Serum amines in the immune tolerant phase of chronic hepatitis B compared with healthy adults

Chronic hepatitis B infection passes through clinical phases that are defined by HBeAg status, serum ALT and HBV DNA levels. In the immune tolerant phase, HBeAg is present and viral replication is high, but ALT stays normal, indicating little immune-mediated liver injury. Serum from treatment-naive patients in this phase was compared with serum from healthy controls on a targeted amino acid and biogenic amine platform.

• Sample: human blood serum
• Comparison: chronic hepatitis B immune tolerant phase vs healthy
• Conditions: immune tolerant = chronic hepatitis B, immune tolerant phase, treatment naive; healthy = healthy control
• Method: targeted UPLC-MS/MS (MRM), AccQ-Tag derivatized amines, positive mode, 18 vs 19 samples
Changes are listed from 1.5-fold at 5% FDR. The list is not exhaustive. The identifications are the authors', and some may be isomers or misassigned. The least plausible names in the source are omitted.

Of 24 compounds tested, 1 was higher and 2 lower in “immune tolerant” than in “healthy”.

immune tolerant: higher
S-Methylcysteine: 1.6×, 13/18 agree, q=0.02.

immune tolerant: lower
Saccharopine: 1.9×, 17/18 agree, q=0.0002; gamma-Glu-Gln: 1.6×, 14/18 agree, q=0.004.

A few amines pass the test, and the differences are modest. S-methylcysteine is higher in the patients, while saccharopine, a lysine degradation intermediate, and the dipeptide gamma-glutamylglutamine are lower. These are observations on single metabolites and should not be read as evidence for a specific pathway.